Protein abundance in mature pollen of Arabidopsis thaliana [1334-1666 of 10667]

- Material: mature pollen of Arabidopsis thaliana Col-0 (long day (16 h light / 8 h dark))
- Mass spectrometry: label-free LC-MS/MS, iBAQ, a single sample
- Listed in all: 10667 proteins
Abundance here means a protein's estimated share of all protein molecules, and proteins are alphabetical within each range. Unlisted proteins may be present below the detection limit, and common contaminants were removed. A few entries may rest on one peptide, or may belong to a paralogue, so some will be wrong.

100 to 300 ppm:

| symbol | accession | protein |
| --- | --- | --- |
| ABCG31 | Q7PC88 | ABC transporter G family member 31 |
| ACP1 | P11829 | Acyl carrier protein 1, chloroplastic |
| ALS | P17597 | Acetolactate synthase, chloroplastic |
| AP1M2 | O22715 | AP-1 complex subunit mu-2 |
| APL3 | P55231 | Glucose-1-phosphate adenylyltransferase large subunit 3, chloroplastic |
| APXT | Q42593 | L-ascorbate peroxidase T, chloroplastic |
| APY2 | Q9SPM5 | Apyrase 2 |
| ASN2 | Q9LV77 | Asparagine synthetase [glutamine-hydrolyzing] 2 |
| At1g03120 | Q9SA57 | Late embryogenesis abundant protein 3 |
| AT1G20225 | AT1G20225 |  |
| At1g22200 | AT1G22200 | Endoplasmic reticulum vesicle transporter protein |
| AT1G30050 | AT1G30050 |  |
| At1g49140 | Q9M9B4 | NADH dehydrogenase [ubiquinone] 1 beta subcomplex subunit 10-A |
| At1g52730 | AT1G52730 | Serine-threonine kinase receptor-associated protein |
| At1g56190 | P50318 | Phosphoglycerate kinase 2, chloroplastic |
| At1g67680 | AT1G67680 | Signal recognition particle subunit SRP72 |
| At1g72020 | AT1G72020 | TonB-dependent heme receptor A |
| At1g75790 | AT1G75790 | Sks18 |
| At2g18110 | Q9SI20 | Elongation factor 1-delta 2 |
| At2g18770 | AT2G18770 | Signal recognition particle receptor subunit beta |
| At2g21510 | AT2G21510 | DNAJ heat shock N-terminal domain-containing protein |
| At2g22807 | Q2V467 | Putative defensin-like protein 190 |
| At2g23820 | AT2G23820 | 5'-deoxynucleotidase |
| At2g26230 | O04420 | Uricase |
| At2g40730 | AT2G40730 | CTEXP |
| At2g45640 | O64644 | Histone deacetylase complex subunit SAP18 |
| At3g24530 | AT3G24530 | AAA-type ATPase family protein / ankyrin repeat family protein |
| At3g29075 | AT3G29075 | Glycine-rich protein |
| AT3G47800 | AT3G47800 |  |
| At3g50520 | Q9SCS3 | Phosphoglycerate mutase-like protein 4 |
| At3g53075 | AT3G53075 | SUEL-type lectin domain-containing protein |
| At3g59510 | AT3G59510 | (thale cress) hypothetical protein |
| At3g60450 | AT3G60450 | Phosphoglycerate mutase family protein |
| At4g09750 | AT4G09750 | NAD(P)-binding Rossmann-fold superfamily protein |
| At4g10050 | AT4G10050 | Protein phosphatase methylesterase 1 |
| At4g10320 | F4JLM5 | Isoleucine--tRNA ligase, cytoplasmic |
| At4g32130 | Q8VY97 | ER membrane protein complex subunit 7 homolog |
| At4g33640 | Q8LBN7 | Costars family protein At4g33640 |
| At4g35500 | AT4G35500 | non-specific serine/threonine protein kinase |
| AT5G01970 | AT5G01970 |  |
| At5g03345 | Q2HIM5 | Membrane magnesium transporter |
| At5g10160 | AT5G10160 | 3-hydroxyacyl-[acyl-carrier-protein] dehydratase |
| At5g11810 | AT5G11810 | Uncharacterized protein |
| At5g15910 | AT5G15910 | NAD(P)-binding Rossmann-fold superfamily protein |
| At5g18800 | Q8LGE7 | NADH dehydrogenase [ubiquinone] 1 alpha subcomplex subunit 8-B |
| At5g27430 | Q53YF3 | Signal peptidase complex subunit 3B |
| At5g51830 | Q9FLH8 | Probable fructokinase-7 |
| At5g53650 | AT5G53650 | Transmembrane protein |
| At5g64460 | Q9FGF0 | Phosphoglycerate mutase-like protein 1 |
| ATTI2 | O22866 | Defensin-like protein 193 |
| BOB1 | Q9LV09 | Protein BOBBER 1 |
| CAND7 | F4JY11 | Protein CANDIDATE G-PROTEIN COUPLED RECEPTOR 7 |
| CAR9 | Q9S7J9 | Protein C2-DOMAIN ABA-RELATED 9 |
| CARB | Q42601 | Carbamoyl phosphate synthase arginine-specific large chain, chloroplastic |
| CLPC1 | Q9FI56 | Chaperone protein ClpC1, chloroplastic |
| CYCLASE2 | Q94JT5 | Cyclase-like protein 2 |
| CYS6 | Q8H0X6 | Cysteine proteinase inhibitor 6 |
| DAPF | Q9LFG2 | Diaminopimelate epimerase, chloroplastic |
| DSK2A | Q9SII9 | Ubiquitin domain-containing protein DSK2a |
| EIF(ISO)4G1 | Q93ZT6 | Eukaryotic translation initiation factor isoform 4G-1 |
| EIF(ISO)4G2 | O82233 | Eukaryotic translation initiation factor isoform 4G-2 |
| ENO1 | Q9C9C4 | Enolase 1, chloroplastic |
| ERDJ2A | Q0WT48 | DnaJ protein ERDJ2A |
| ERF1-1 | Q39097 | Eukaryotic peptide chain release factor subunit 1-1 |
| FDH1 | Q9S7E4 | Formate dehydrogenase, chloroplastic/mitochondrial |
| FIP1 | Q9SE96 | GEM-like protein 1 |
| GAMMACA1 | Q9FWR5 | Gamma carbonic anhydrase 1, mitochondrial |
| GASA11 | F4IQJ4 | Gibberellin-regulated protein 11 |
| GLX2-2 | O24496 | Hydroxyacylglutathione hydrolase cytoplasmic |
| GSH1 | P46309 | Glutamate--cysteine ligase, chloroplastic |
| IIL1 | Q94AR8 | 3-isopropylmalate dehydratase large subunit, chloroplastic |
| INH3 | Q8S8F7 | Protein phosphatase 1 regulatory subunit INH3 |
| INVB | Q9SW48 | Probable alkaline/neutral invertase B |
| ISU1 | O49627 | Iron-sulfur cluster assembly protein 1 |
| KDSB | Q9C920 | 3-deoxy-manno-octulosonate cytidylyltransferase, mitochondrial |
| LCB1 | Q94IB8 | Long chain base biosynthesis protein 1 |
| LPD2 | F4JLP5 | Dihydrolipoyl dehydrogenase 2, chloroplastic |
| LYSA2 | Q94A94 | Diaminopimelate decarboxylase 2, chloroplastic |
| MIA40 | Q8GYJ4 | Mitochondrial intermembrane space import and assembly protein 40 homolog |
| MPC1 | Q949R9 | Mitochondrial pyruvate carrier 1 |
| MPC3 | Q8LD38 | Mitochondrial pyruvate carrier 3 |
| MRF3 | Q8W4Q4 | MA3 DOMAIN-CONTAINING TRANSLATION REGULATORY FACTOR 3 |
| MSSP3 | Q9SD00 | Monosaccharide-sensing protein 3 |
| NAA15 | Q8VZM1 | N-terminal acetyltransferase A complex auxiliary subunit NAA15 |
| NPF8.2 | Q9LFB8 | Protein NRT1/ PTR FAMILY 8.2 |
| OASC | Q43725 | Cysteine synthase, mitochondrial |
| OOP | Q94AM1 | Organellar oligopeptidase A, chloroplastic/mitochondrial |
| PDIL5-4 | Q9T042 | Protein disulfide-isomerase 5-4 |
| PDPK1 | Q9XF67 | 3-phosphoinositide-dependent protein kinase 1 |
| PDR2 | Q9LT02 | Probable manganese-transporting ATPase PDR2 |
| PERK4 | Q9ZNQ8 | Proline-rich receptor-like protein kinase PERK4 |
| PEX3 | Q9XIL9 | Pollen-specific leucine-rich repeat extensin-like protein 3 |
| PK | Q8W1X2 | Pyridoxal kinase |
| PKP2 | Q9FLW9 | Plastidial pyruvate kinase 2 |
| PMEI5 | Q9SIC6 | Pectinesterase inhibitor 5 |
| RANGAP1 | Q9LE82 | RAN GTPase-activating protein 1 |
| RGGC | Q9LVT8 | RGG repeats nuclear RNA binding protein C |
| RPN5A | Q9FIB6 | 26S proteasome non-ATPase regulatory subunit 12 homolog A |
| RPS11B | O65569 | Small ribosomal subunit protein uS17y |
| SAC7 | Q9C5G5 | Phosphoinositide phosphatase SAC7 |
| SBT1.6 | O49607 | Subtilisin-like protease SBT1.6 |
| SEC1A | Q9LPC3 | Berberine bridge enzyme-like 1 |
| SMD1B | Q9SY09 | Small nuclear ribonucleoprotein SmD1b |
| SPP1 | Q9C8J4 | Probable sucrose-phosphatase 1 |
| SRP-54C | P49967 | Signal recognition particle subunit SRP54 3 |
| STT3A | Q93ZY3 | Dolichyl-diphosphooligosaccharide--protein glycosyltransferase subunit STT3A |
| SYP32 | Q9LK09 | Syntaxin-32 |
| TET11 | Q9LPR6 | Tetraspanin-11 |
| TMN1 | Q940G0 | Transmembrane 9 superfamily member 1 |
| TOL2 | Q9LNC6 | TOM1-like protein 2 |
| TSB2 | P25269 | Tryptophan synthase beta chain 2, chloroplastic |
| TUFA | P17745 | Elongation factor Tu, chloroplastic |
| UBC13 | Q42541 | Ubiquitin-conjugating enzyme E2 13 |
| UEV1D | Q9SVD7 | Ubiquitin-conjugating enzyme E2 variant 1D |
| UGE3 | Q8LDN8 | Bifunctional UDP-glucose 4-epimerase and UDP-xylose 4-epimerase 3 |
| UGT86A2 | Q9ZUV0 | UDP-glycosyltransferase 86A2 |
| UKL2 | Q9LK34 | Uridine/cytidine kinase UKL1, chloroplastic |
| VEP1 | Q9STX2 | 3-oxo-Delta(4,5)-steroid 5-beta-reductase |
| VHA-F | Q9ZQX4 | V-type proton ATPase subunit F |
| VPS29 | Q9STT2 | Vacuolar protein sorting-associated protein 29 |

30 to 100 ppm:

| gene name | protein id | description |
| --- | --- | --- |
| AAE7 | Q8VZF1 | Acetate/butyrate--CoA ligase AAE7, peroxisomal |
| ABCB9 | Q9M0M2 | ABC transporter B family member 9 |
| ABCF4 | Q9M1H3 | ABC transporter F family member 4 |
| accD | P56765 | Acetyl-coenzyme A carboxylase carboxyl transferase subunit beta, chloroplastic |
| AHA11 | Q9LV11 | ATPase 11, plasma membrane-type |
| ALA6 | Q9SLK6 | Phospholipid-transporting ATPase 6 |
| ALIS4 | Q9SA35 | Putative ALA-interacting subunit 4 |
| APRR1 | Q9LKL2 | Two-component response regulator-like APRR1 |
| ARF3 | P40940 | ADP-ribosylation factor 3 |
| At1g03350 | AT1G03350 | BSD domain-containing protein |
| At1g04430 | Q940J9 | Probable methyltransferase PMT8 |
| At1g14060 | AT1G14060 | (thale cress) hypothetical protein |
| At1g16210 | AT1G16210 | Coiled-coil domain-containing protein |
| At1g23690 | AT1G23690 | DUF220 domain-containing protein |
| At1g26550 | AT1G26550 | Peptidyl-prolyl cis-trans isomerase |
| At1g28350 | F4HWL4 | Tyrosine--tRNA ligase 2, cytoplasmic |
| At1g30300 | AT1G30300 | (thale cress) hypothetical protein |
| At1g43190 | Q6ICX4 | Polypyrimidine tract-binding protein homolog 3 |
| At1g47710 | Q9S7T8 | Serpin-ZX |
| At1g54620 | AT1G54620 | Pectinesterase inhibitor domain-containing protein |
| At1g55160 | AT1G55160 | WAS/WASL-interacting family protein |
| At1g60070 | Q9ZUI6 | AP-1 complex subunit gamma-2 |
| At1g62640 | P49243 | Beta-ketoacyl-[acyl-carrier-protein] synthase III, chloroplastic |
| At1g66070 | AT1G66070 | Eukaryotic translation initiation factor 3 subunit J |
| At1g69030 | AT1G69030 | BSD domain-containing protein |
| At1g71780 | AT1G71780 | WD repeat protein |
| At1g72550 | Q9SGE9 | Phenylalanine--tRNA ligase beta subunit, cytoplasmic |
| AT1G74910 | AT1G74910 |  |
| At1g77670 | AT1G77670 | At1g77670 |
| At2g02400 | AT2G02400 | NAD(P)-binding Rossmann-fold superfamily protein |
| At2g03480 | Q3EC77 | Probable methyltransferase PMT5 |
| At2g19880 | AT2G19880 | ceramide glucosyltransferase |
| At2g22230 | AT2G22230 | 3-hydroxyacyl-[acyl-carrier-protein] dehydratase |
| At2g30720 | AT2G30720 | Uncharacterized protein At2g30720 |
| At2g33410 | AT2G33410 | RRM domain-containing protein |
| At2g34160 | O22969 | Uncharacterized protein At2g34160 |
| At2g35765 | AT2G35765 | Uncharacterized protein |
| At2g38840 | AT2G38840 | Putative guanylate binding protein |
| At2g41970 | P93749 | Probable protein kinase At2g41970 |
| At2g44540 | O64889 | Endoglucanase 12 |
| At2g45060 | AT2G45060 | Alanine-tRNA ligase |
| AT2G47960 | AT2G47960 |  |
| At3g02200 | AT3G02200 | Eukaryotic translation initiation factor 3 subunit M |
| At3g02760 | F4IYF8 | Histidine--tRNA ligase, cytoplasmic |
| At3g02900 | AT3G02900 | Low-density receptor-like protein |
| AT3G05000 | AT3G05000 |  |
| At3g11740 | Q9SF24 | Protein LURP-one-related 10 |
| At3g12050 | AT3G12050 | Uncharacterized protein At3g12050 |
| At3g17770 | AT3G17770 | At3g17770 |
| At3g18270 | AT3G18270 | Dipeptide epimerase |
| At3g21400 | AT3G21400 | Dynein beta chain, ciliary protein |
| At3g49540 | AT3G49540 | (thale cress) hypothetical protein |
| At3g51250 | Q9SD22 | Senescence/dehydration-associated protein At3g51250 |
| At3g53970 | Q9M330 | Probable proteasome inhibitor |
| At3g56460 | AT3G56460 | Enoyl reductase (ER) domain-containing protein |
| At3g60340 | AT3G60340 | Palmitoyl-protein thioesterase 1 |
| At3g62180 | AT3G62180 | Plant invertase/pectin methylesterase inhibitor superfamily protein |
| At3g62970 | AT3G62970 | Zinc finger (C3HC4-type RING finger) family protein |
| At4g00090 | AT4G00090 | AT4g00090/F6N15_8 |
| At4g03620 | AT4G03620 | Myosin heavy chain-like protein |
| AT4G15650 | AT4G15650 |  |
| At4g17260 | AT4G17260 | L-lactate dehydrogenase |
| At4g22670 | Q93YR3 | FAM10 family protein At4g22670 |
| At4g24805 | AT4G24805 | (thale cress) hypothetical protein |
| At4g26870 | Q8H104 | Aspartate--tRNA ligase 1, cytoplasmic |
| At4g34215 | Q8L9J9 | Probable carbohydrate esterase At4g34215 |
| At4g36750 | O23207 | Probable NAD(P)H dehydrogenase (quinone) FQR1-like 2 |
| At4g40020 | AT4G40020 | Myosin heavy chain-related protein |
| At5g02720 | AT5G02720 | Valine-tRNA ligase |
| At5g03905 | Q8LCY2 | Iron-sulfur assembly protein IscA-like 2, mitochondrial |
| AT5G05520 | AT5G05520 |  |
| At5g13560 | AT5G13560 | At5g13560 |
| At5g21050 | AT5G21050 | Hyccin |
| At5g21060 | AT5G21060 | Homoserine dehydrogenase |
| AT5G25757 | AT5G25757 |  |
| At5g35180 | AT5G35180 | ENHANCED DISEASE RESISTANCE protein (DUF1336) |
| At5g38830 | B3LFA4 | Cysteine--tRNA ligase 2, cytoplasmic |
| At5g41780 | AT5G41780 | Myosin heavy chain-like |
| At5g47570 | Q9FGK0 | NADH dehydrogenase [ubiquinone] 1 beta subcomplex subunit 8, mitochondrial |
| At5g50030 | AT5G50030 | (thale cress) hypothetical protein |
| At5g60460 | AT5G60460 | Protein transport protein Sec61 subunit beta |
| At5g61970 | AT5G61970 | Signal recognition particle subunit SRP68 |
| At5g62930 | Q9FM04 | GDSL esterase/lipase At5g62930 |
| At5g64820 | AT5G64820 | Transmembrane protein |
| At5g66530 | AT5G66530 | glucose-6-phosphate 1-epimerase |
| ATJ2 | P42825 | Chaperone protein dnaJ 2 |
| AVPL1 | Q56ZN6 | Pyrophosphate-energized membrane proton pump 2 |
| BCA4 | Q94CE4 | Beta carbonic anhydrase 4 |
| BZIP18 | O22873 | bZIP transcription factor 18 |
| CAR4 | Q9LVH4 | Protein C2-DOMAIN ABA-RELATED 4 |
| CARA | Q9LVW7 | Carbamoyl phosphate synthase small chain, chloroplastic |
| CBSCBS2 | Q9CAR3 | SNF1-related protein kinase regulatory subunit gamma-1-like |
| CLB | Q9LEX1 | Calcium-dependent lipid-binding protein |
| CLC-C | Q96282 | Chloride channel protein CLC-c |
| CML28 | Q9SRP7 | Probable calcium-binding protein CML28 |
| COBL11 | Q9T045 | COBRA-like protein 11 |
| COX1 | P60620 | Cytochrome c oxidase subunit 1 |
| CSLD4 | Q9SZL9 | Cellulose synthase-like protein D4 |
| CYP18-2 | Q9SIH1 | Peptidyl-prolyl cis-trans isomerase CYP18-2 |
| CYP21-4 | Q9C835 | Peptidyl-prolyl cis-trans isomerase CYP21-4 |
| DAPB1 | O80574 | 4-hydroxy-tetrahydrodipicolinate reductase 1, chloroplastic |
| DHQS | Q8VYV7 | 3-dehydroquinate synthase, chloroplastic |
| DHS1 | P29976 | Phospho-2-dehydro-3-deoxyheptonate aldolase 1, chloroplastic |
| DPE2 | Q8RXD9 | 4-alpha-glucanotransferase DPE2 |
| DRG1 | Q9LQK0 | Developmentally-regulated G-protein 1 |
| EB1B | Q9FJJ5 | Microtubule-associated protein RP/EB family member 1B |
| EIF4B2 | Q9SAD7 | Eukaryotic translation initiation factor 4B2 |
| ELF5A-3 | Q9C505 | Eukaryotic translation initiation factor 5A-3 |
| emb2734 | AT5G19820 |  |
| EPSIN1 | Q8VY07 | Clathrin interactor EPSIN 1 |
| ERDJ3A | Q9SR96 | DnaJ protein ERDJ3A |
| ETFA | Q9C6I6 | Electron transfer flavoprotein subunit alpha, mitochondrial |
| FATA | Q42561 | Oleoyl-acyl carrier protein thioesterase 1, chloroplastic |
| FHIT | F4KEV7 | Bifunctional bis(5'-adenosyl)-triphosphatase/adenylylsulfatase FHIT |
| G6PD5 | Q9LK23 | Glucose-6-phosphate 1-dehydrogenase 5, cytoplasmic |
| GDH1 | Q43314 | Glutamate dehydrogenase 1 |
| GER1 | O49213 | GDP-L-fucose synthase 1 |
| GET1 | Q1H5D2 | Protein GET1 |
| GLB1 | Q9ZST4 | Nitrogen regulatory protein P-II homolog |
| GLDP2 | O80988 | Glycine dehydrogenase (decarboxylating) 2, mitochondrial |
| GLY3 | Q9C8L4 | Persulfide dioxygenase ETHE1 homolog, mitochondrial |
| GSH2 | P46416 | Glutathione synthetase, chloroplastic |
| GSTT1 | Q9ZRT5 | Glutathione S-transferase T1 |
| HIPP22 | Q93VP2 | Heavy metal-associated isoprenylated plant protein 22 |
| HMGS | P54873 | Hydroxymethylglutaryl-CoA synthase |
| HPR2 | Q9CA90 | Glyoxylate/hydroxypyruvate reductase A HPR2 |
| HSP90-5 | Q9SIF2 | Heat shock protein 90-5, chloroplastic |
| IMPA1 | Q96321 | Importin subunit alpha-1 |
| IP5P14 | Q9SKB7 | Type II inositol polyphosphate 5-phosphatase 14 |
| IPP1 | Q38929 | Isopentenyl-diphosphate Delta-isomerase I, chloroplastic |
| IQM6 | Q9M2G8 | IQ domain-containing protein IQM6 |
| KIP | Q6IMT0 | Protein KINKY POLLEN |
| LACS9 | Q9CAP8 | Long chain acyl-CoA synthetase 9, chloroplastic |
| LCR10 | Q8S8H9 | Defensin-like protein 144 |
| LCR32 | P82747 | Putative defensin-like protein 150 |
| LKHA4 | Q9FY49 | Leucine aminopeptidase |
| LTP1 | Q42589 | Non-specific lipid-transfer protein 1 |
| LTP12 | Q9SCZ0 | Non-specific lipid-transfer protein 12 |
| MAGO | O23676 | Protein mago nashi homolog |
| MSR4 | P54150 | Peptide methionine sulfoxide reductase A4, chloroplastic |
| NADP-ME4 | Q9CA83 | NADP-dependent malic enzyme 4, chloroplastic |
| NCER2 | Q304B9 | Neutral ceramidase 2 |
| NET2C | Q8LPQ1 | Protein NETWORKED 2C |
| NMT2 | Q944H0 | Phosphoethanolamine N-methyltransferase 2 |
| NPG1 | Q8GZN1 | Protein NPG1 |
| NTF2 | Q9FME2 | Nuclear transport factor 2 |
| NUDT19 | Q94A82 | Nudix hydrolase 19, chloroplastic |
| NUDT3 | Q8L831 | Nudix hydrolase 3 |
| OEP161 | Q9ZV24 | Outer envelope pore protein 16-1, chloroplastic |
| ORP3C | Q93Y40 | Oxysterol-binding protein-related protein 3C |
| OVA9 | Q8W4F3 | Glutamine--tRNA ligase, cytoplasmic |
| P2 | Q39173 | NADP-dependent alkenal double bond reductase P2 |
| PANK2 | Q8L5Y9 | Pantothenate kinase 2 |
| PDH-E1 BETA | Q9C6Z3 | Pyruvate dehydrogenase E1 component subunit beta-2, chloroplastic |
| PDPK2 | Q4V3C8 | 3-phosphoinositide-dependent protein kinase 2 |
| PECT1 | Q9ZVI9 | Ethanolamine-phosphate cytidylyltransferase |
| PEX22 | Q9LSX7 | Peroxisome biogenesis protein 22 |
| PFD2 | Q9LJ98 | Prefoldin subunit 2 |
| PHB2 | Q9ZNT7 | Prohibitin-2, mitochondrial |
| PHS2 | Q9SD76 | Alpha-glucan phosphorylase 2, cytosolic |
| PI4KA1 | Q9SXA1 | Phosphatidylinositol 4-kinase alpha 1 |
| PKP1 | Q9LIK0 | Plastidial pyruvate kinase 1, chloroplastic |
| PKP3 | Q93Z53 | Plastidial pyruvate kinase 3, chloroplastic |
| PP2AA2 | Q38950 | Serine/threonine-protein phosphatase 2A 65 kDa regulatory subunit A beta isoform |
| PRA1B1 | Q9LYN0 | PRA1 family protein B1 |
| PRA1B3 | Q9FLB6 | PRA1 family protein B3 |
| PVA13 | Q84WW5 | Vesicle-associated protein 1-3 |
| PYD1 | Q9LVI9 | Dihydropyrimidine dehydrogenase (NADP(+)), chloroplastic |
| RABA1F | Q9FJH0 | Ras-related protein RABA1f |
| RABG3C | Q9LW76 | Ras-related protein RABG3c |
| RACK1B | Q9C4Z6 | Small ribosomal subunit protein RACK1y |
| RALFL19 | Q6NME6 | Protein RALF-like 19 |
| RBP45A | Q9FPJ8 | Polyadenylate-binding protein RBP45A |
| RBP47B | Q0WW84 | Polyadenylate-binding protein RBP47B |
| RER4 | Q94CJ5 | Protein RETICULATA-RELATED 4, chloroplastic |
| RH8 | Q8RXK6 | DEAD-box ATP-dependent RNA helicase 8 |
| RHD3 | P93042 | Protein ROOT HAIR DEFECTIVE 3 |
| RNS2 | P42814 | Ribonuclease 2 |
| RPL10AC | P59231 | Large ribosomal subunit protein uL1x |
| RPL24B | P38666 | Large ribosomal subunit protein eL24y |
| RPN7 | Q93Y35 | 26S proteasome non-ATPase regulatory subunit 6 homolog |
| RPN8A | O24412 | 26S proteasome non-ATPase regulatory subunit 7 homolog A |
| RPP0C | P57691 | Large ribosomal subunit protein uL10x |
| RPP1C | Q8LEQ0 | Large ribosomal subunit protein P1y |
| RPP2B | Q9SLF7 | Large ribosomal subunit protein P2y |
| RPS15AD | Q9LX88 | Small ribosomal subunit protein uS8x |
| RPS4D | Q8VYK6 | Small ribosomal subunit protein eS4x |
| RSZ22 | O81126 | Serine/arginine-rich splicing factor RSZ22 |
| SAL1 | Q42546 | 3'(2'),5'-bisphosphate nucleotidase 1 |
| SBT1.4 | Q9LVJ1 | Subtilisin-like protease SBT1.4 |
| SEC13A | Q9SRI1 | Protein transport protein SEC13 homolog A |
| SEC23E | Q9LUG1 | Protein transport protein SEC23 E |
| SGPP | Q9ZVJ5 | Haloacid dehalogenase-like hydrolase domain-containing protein Sgpp |
| SOX | Q9S850 | Sulfite oxidase |
| SRF4 | Q6R2K2 | Protein STRUBBELIG-RECEPTOR FAMILY 4 |
| SSL8 | Q9M1J7 | Protein STRICTOSIDINE SYNTHASE-LIKE 8 |
| SSU1 | Q9ZW85 | 3-isopropylmalate dehydratase small subunit 1 |
| STP2 | Q9LNV3 | Sugar transport protein 2 |
| TET7 | Q9SUD4 | Tetraspanin-7 |
| TIF4A-3 | Q9CAI7 | Eukaryotic initiation factor 4A-3 |
| TIM10 | Q9ZW33 | Mitochondrial import inner membrane translocase subunit TIM10 |
| TMN11 | Q9FYQ8 | Transmembrane 9 superfamily member 11 |
| TMN7 | Q9LIC2 | Transmembrane 9 superfamily member 7 |
| UBC7 | Q42540 | Ubiquitin-conjugating enzyme E2 7 |
| UGT72B1 | Q9M156 | UDP-glycosyltransferase 72B1 |
| VAMP726 | Q9MAS5 | Putative vesicle-associated membrane protein 726 |
| VHA-B2 | Q9SZN1 | V-type proton ATPase subunit B2 |
| VPS32.2 | Q9SZE4 | Vacuolar protein sorting-associated protein 32 homolog 2 |
| WNK6 | Q8S8Y8 | Probable serine/threonine-protein kinase WNK6 |
| XI-C | F4HXP9 | Myosin-9 |
| XTH30 | Q38908 | Probable xyloglucan endotransglucosylase/hydrolase protein 30 |
| XXT1 | Q9LZJ3 | Xyloglucan 6-xylosyltransferase 1 |
| XXT2 | O22775 | Xyloglucan 6-xylosyltransferase 2 |